## PE P-36:1

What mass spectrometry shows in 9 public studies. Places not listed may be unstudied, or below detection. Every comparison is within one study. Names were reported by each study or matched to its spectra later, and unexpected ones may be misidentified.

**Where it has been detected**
* skeletal muscle (Homo sapiens); 1 study
* heart left ventricle (Homo sapiens); 1 study
* breast milk (Homo sapiens); 1 study
* blood plasma (Homo sapiens); 1 study
* monocyte-derived macrophages (Homo sapiens with Mycobacterium tuberculosis); 1 study
* gastrocnemius muscle (Mus musculus); 1 study
* heart (Mus musculus); 1 study
* brown adipose tissue (Mus musculus); 1 study

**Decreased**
* thioglycollate-elicited peritoneal macrophages of 12-week-old C57BL/6 mice; FACS sorting vs directly pelleted: 1.9x (n=5)